## Untargeted metabolite profile of stool from 7–8-year-old girls with ADHD [1-192 of 385]

Stool was collected from girls aged 7 to 8 years diagnosed with attention deficit-hyperactivity disorder. Metabolites were extracted in methanol–water and surveyed by reverse-phase liquid chromatography–mass spectrometry in both ionization modes. The work belongs to a study of how gut microbes and their metabolites may link to inflammation and brain function in ADHD. Stool holds a mix of undigested diet, host secretions such as bile, and products of the gut microbiota.

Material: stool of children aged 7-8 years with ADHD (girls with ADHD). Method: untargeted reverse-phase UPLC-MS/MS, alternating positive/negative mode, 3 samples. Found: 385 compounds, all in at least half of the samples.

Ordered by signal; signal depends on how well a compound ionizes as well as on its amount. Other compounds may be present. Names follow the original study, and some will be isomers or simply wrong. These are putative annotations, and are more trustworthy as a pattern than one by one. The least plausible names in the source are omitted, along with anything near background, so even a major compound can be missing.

1. 7-Ketolithocholic acid
2. Phenylalanine
3. Creatinine
4. 2-Piperidone
5. Hippuric acid
6. Sulfate
7. Deoxycholic acid
8. LPE 16:0
9. p-Cresol sulfate
10. 1-Methyl-1,2,3,4-tetrahydro-beta-carboline-3-carboxylic acid
11. Tyrosine
12. Phenylacetylglutamine [seen in 2 of 3]
13. Pipecolic acid
14. Creatine
15. Ile-Val
16. Nicotinic acid
17. Proline
18. Tryptophan
19. Hypoxanthine
20. Imidazolepropionic acid
21. N-Acetylcadaverine
22. Sphingosine
23. Deoxycarnitine
24. Lysine
25. Gly-Leu
26. Citric acid
27. Choline
28. Glutamic acid
29. Vaccenic acid
30. Arginine
31. Azelaic acid
32. Leu-Val
33. Lithocholic acid
34. Methionine
35. Phenol sulfate [seen in 2 of 3]
36. Phe-Pro
37. Val-Val
38. Ile-Ala
39. LPC 16:0
40. Dihomo-gamma-linolenic acid
41. 3-(3-Hydroxyphenyl)propanoic acid
42. Ser-Leu
43. 12,13-DiHOME
44. MG 16:0
45. Succinic acid
46. Palmitoylethanolamide
47. Thr-Val
48. Uracil
49. N-Acetyllysine
50. LPE 18:1
51. GABA
52. Carnitine
53. Malic acid
54. Trimethylamine N-oxide
55. Pantothenic acid
56. Phe-Val
57. Urocanic acid
58. 7-Methylguanine
59. LPC 18:0
60. Val-Ala
61. Spermidine
62. Enterolactone
63. Histidine
64. Tyr-Pro
65. Protoporphyrin IX
66. Daidzein
67. Glutaric acid
68. Asn-Ile
69. Kynurenic acid
70. Leu-Tyr
71. Leu-Phe
72. Xanthine
73. Thymine
74. Thr-Ile
75. Suberic acid
76. Glu-Ile
77. Aspartic acid
78. Gly-Ile
79. N6,N6,N6-Trimethyllysine
80. 1-Methylnicotinamide
81. CAR 18:0
82. Arachidonic acid
83. Val-Lys
84. Lys-Leu
85. Gly-Val
86. Guanine
87. Val-Glu
88. Asp-Ile
89. N1-Acetylspermidine
90. N2-Acetylornithine
91. Docosahexaenoic acid
92. Indole-3-acetic acid
93. Guanidoacetic acid [seen in 2 of 3]
94. Arg-Leu
95. 1-Methylxanthine
96. Riboflavin
97. Adipic acid
98. Ser-Val
99. Cytosine
100. Ile-Trp
101. Leu-Ala
102. LPC 18:2
103. Theophylline
104. N-Acetylglutamic acid
105. Glyceric acid
106. N-Acetylputrescine
107. Ala-Leu
108. Adrenic acid
109. 2-Aminoadipic acid
110. Histamine
111. Guanosine
112. CAR 16:0
113. CAR 18:1
114. Leu-Gly
115. His-Ile
116. Phytosphingosine
117. Adenine
118. 4-Guanidinobutanoic acid
119. gamma-Glu-Leu
120. Pro-Ile
121. Val-Tyr
122. Thymidine
123. 1-Methylhistidine
124. 4-Pyridoxic acid
125. Pro-Thr
126. Asn-Val
127. LPC 18:1
128. Ile-Glu
129. 5-Aminolevulinic acid
130. Xylose
131. Nicotinamide
132. 9,10-DiHOME
133. Val-Asp
134. 3-Hydroxybutyric acid
135. Taurine
136. Ursodeoxycholic acid
137. PC 16:0_18:1
138. gamma-Linolenic acid
139. Asp-Phe
140. LPE 18:0
141. Uric acid
142. Isolithocholic acid
143. Gly-Phe
144. Leu-Leu
145. Asn-Pro
146. Phe-Thr
147. Thiamine
148. gamma-Glu-Val
149. Leu-Lys
150. Thr-Phe
151. FA 6:0;O
152. Ketoleucine
153. Pro-Glu
154. Asp-Val
155. Pro-Val
156. Trp-Pro
157. Indole-3-propionic acid
158. LPE 18:2
159. Inosine
160. Cadaverine
161. N-Acetylvaline
162. Dihydrouracil
163. Pseudouridine
164. Glu-Leu
165. Serine
166. 4-Acetamidobutanoic acid
167. Glycolic acid
168. Adenosine
169. gamma-Glu-Ala
170. Deoxyguanosine
171. LPE 16:1
172. Deoxyinosine
173. Glycitein [seen in 2 of 3]
174. 3-Hydroxyisovaleric acid
175. alpha-Linolenic acid
176. Met-Pro
177. 3-Methyl-2-oxovaleric acid
178. 12-Ketolithocholic acid
179. Gly-Lys
180. N-Acetylarginine
181. N1,N8-Diacetylspermidine
182. Uridine
183. Docosapentaenoic acid
184. gamma-Glu-Phe
185. Ala-Phe
186. Leu-Gln
187. Cinnamoylglycine
188. Benzoic acid
189. Phe-Phe
190. 4-Hydroxybenzoic acid
191. Urolithin A
192. N-Acetylleucine

Secondary bile acids made by gut bacteria, chiefly 7-ketolithocholic acid and deoxycholic acid, are among the strongest signals. Microbial products of aromatic amino acids, including p-cresol sulfate, phenylacetylglutamine and hippuric acid, also rank high, and many dipeptides from protein digestion are present. Diet-derived compounds such as daidzein, enterolactone and methylxanthines appear lower down, and rankings reflect ionization as well as amount.